Title: PE 40:2

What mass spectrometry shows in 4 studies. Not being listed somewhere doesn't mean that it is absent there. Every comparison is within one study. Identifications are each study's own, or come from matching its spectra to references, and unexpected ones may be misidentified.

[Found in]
  adult (Caenorhabditis elegans)	1 study
  breast milk (Homo sapiens)	1 study
  esophageal squamous cell carcinoma cells (Homo sapiens)	1 study
  ovary (Mytilus edulis)	1 study
  testis (Mytilus edulis)	1 study